**Ala-Gln**

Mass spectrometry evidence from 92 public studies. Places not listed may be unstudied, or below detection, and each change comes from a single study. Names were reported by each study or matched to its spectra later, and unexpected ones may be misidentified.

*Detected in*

* feces (Mus musculus)	9 studies
* liver (Mus musculus)	8 studies
* feces (Homo sapiens)	4 studies
* cecal contents (Mus musculus)	3 studies
* cultured cells (Bacillus siamensis)	2 studies
* intestinal contents (Cyprinus carpio)	2 studies
* liver (Eleutheronema tetradactylum)	2 studies
* colon contents (Mus musculus)	2 studies
* colon (Mus musculus)	2 studies
* intestinal contents (Acrossocheilus fasciatus)	1 study
* whole body (Anopheles coluzzii with Plasmodium falciparum)	1 study
* mycelium (Aspergillus fumigatus)	1 study
* fruiting body (Auricularia heimuer)	1 study
* jejunal contents (Bos taurus)	1 study
* feces (Bos taurus)	1 study
* rectal contents (Capra hircus)	1 study
* uterus (Capra hircus)	1 study
* feces (Cervus elaphus)	1 study
* intestine (Ctenopharyngodon idella)	1 study
* hindgut (Cyprinus carpio)	1 study
* hindgut (Cyprinus carpio with Aeromonas hydrophila)	1 study
* brain (Eleutheronema tetradactylum)	1 study
* cecal contents (Gallus gallus)	1 study
* jejunal contents (Gallus gallus)	1 study
* liver (Gallus gallus)	1 study
* root (Glycine max)	1 study
* liver (Homo sapiens)	1 study
* HAP1 cells (Homo sapiens)	1 study
* AGS cells (Homo sapiens)	1 study
* colon (Homo sapiens)	1 study
* saliva (Homo sapiens)	1 study
* left atrial appendage (Homo sapiens)	1 study
* semen (Homo sapiens)	1 study
* colorectum (Homo sapiens)	1 study
* intestinal contents (Larimichthys crocea)	1 study
* anterior insular cortex (Macaca fascicularis)	1 study
* parietal cortex (Macaca fascicularis)	1 study
* primary visual cortex (Macaca fascicularis)	1 study
* hippocampus (Mus musculus)	1 study
* duodenal contents (Mus musculus)	1 study
* jejunal contents (Mus musculus)	1 study
* ileal contents (Mus musculus)	1 study
* heart (Mus musculus)	1 study
* heart left ventricle (Mus musculus)	1 study
* blood serum (Mus musculus)	1 study
* jejunum (Mus musculus)	1 study
* 4T1 tumor (Mus musculus)	1 study
* gut contents (Mus musculus)	1 study
* intestinal contents (Mus musculus)	1 study
* intestinal contents (Mus musculus with Escherichia coli)	1 study
* bone marrow stromal cells (Mus musculus)	1 study
* bone marrow monocytes (Mus musculus)	1 study
* liver (Oncorhynchus mykiss)	1 study
* abdominal aorta (Oryctolagus cuniculus)	1 study
* longissimus dorsi muscle (Ovis aries)	1 study
* feces (Panthera tigris altaica)	1 study
* gill (Penaeus vannamei)	1 study
* blood plasma (Rattus norvegicus)	1 study
* liver (Rattus norvegicus)	1 study
* colon (Rattus norvegicus)	1 study
* blood serum (Rattus norvegicus)	1 study
* cecal contents (Rattus norvegicus)	1 study
* left ventricle (Rattus norvegicus)	1 study
* feces (Rhinolophus ferrumequinum)	1 study
* intestine (Seriola dumerili)	1 study
* intestinal contents (Siniperca chuatsi)	1 study
* oocytes (Sus scrofa)	1 study
* biceps femoris muscle (Sus scrofa)	1 study
* pupa (Telenomus remus)	1 study
* cultured cells (microbial community)	1 study
* compost (microbial community with Agaricus bisporus)	1 study

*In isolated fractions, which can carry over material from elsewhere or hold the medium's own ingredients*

* cultured cells, extracellular vesicles (Alicyclobacillus acidoterrestris)	1 study
* cell suspension culture, soluble fraction (Arabidopsis thaliana)	1 study
* cultured cells, culture medium (Aspergillus fumigatus)	1 study
* cultured cells, culture medium (Bacillus subtilis)	1 study
* cultured cells, culture medium (Enterococcus faecium)	1 study
* blastocyst, culture medium (Homo sapiens)	1 study
* glioblastoma stem cells, culture medium (Homo sapiens)	1 study
* glioblastoma stem cells, culture medium (Homo sapiens with Rattus norvegicus)	1 study
* Caco-2 cells, culture medium (Homo sapiens)	1 study
* cultured cells, culture medium (Lactobacillus rhamnosus)	1 study
* brain organoids, culture medium (Rattus norvegicus)	1 study
* synthetic bacterial community culture, culture medium (microbial community)	1 study

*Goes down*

* exosomes (extracellular vesicles) isolated from cultures of Alicyclobacillus acidoterrestris DSM 3922; acid stress at pH 2.5 vs control at pH 4.0: 18x (n=4)
* DMEM/F12 culture medium; E. coli-conditioned vs fresh DMEM/F12 medium: 45x (n=5)
* feces of mice; non-absorbable antibiotics vs saline, both after total lung irradiation: 2.2x (n=6)
* feces of Gansu red deer (Cervus elaphus kansuensis); wild vs captive red deer: 1.9x (n=6)
* liver of male ICR mice; tetracycline vs saline: 2x (n=7)
* pupae of the egg parasitoid Telenomus remus dissected from Spodoptera frugiperda host eggs; 2 °C vs 26 °C for 4 h: 2.2x (n=6)

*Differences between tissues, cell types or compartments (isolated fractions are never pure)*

* Mus musculus; colonic vs duodenal contents, control mice: 7x lower (n=6)